**Annotated phenolic metabolites in dried Baccharis glaziovii leaves**

Dried leaves of Baccharis glaziovii, a Brazilian shrub of the daisy family, were extracted in aqueous ethanol. After hexane defatting, the extract was analysed by UHPLC high-resolution mass spectrometry. The extract was part of a screen of Asteraceae species for inhibitors of the Leishmania major enzyme dihydroorotate dehydrogenase. Only a small panel of annotated metabolites is covered.

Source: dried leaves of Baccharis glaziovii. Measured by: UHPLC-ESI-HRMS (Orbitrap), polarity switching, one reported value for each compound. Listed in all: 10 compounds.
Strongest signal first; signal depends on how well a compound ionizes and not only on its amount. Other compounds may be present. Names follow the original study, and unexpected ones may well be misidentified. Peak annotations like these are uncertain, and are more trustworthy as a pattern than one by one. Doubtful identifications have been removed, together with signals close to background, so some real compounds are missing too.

Quinic acid
3,5-Dicaffeoylquinic acid
1,5-Dicaffeoylquinic acid
5-O-Feruloylquinic acid
Coumaric acid
Quercitrin
Genkwanin
Cryptochlorogenic acid
Ferulic acid
Quercetin 3-O-arabinosyl-rhamnoside

Quinic acid and caffeoyl- and feruloylquinic esters lead the list. The flavonoids quercitrin and genkwanin also appear; genkwanin is a methylated flavone typical of Baccharis.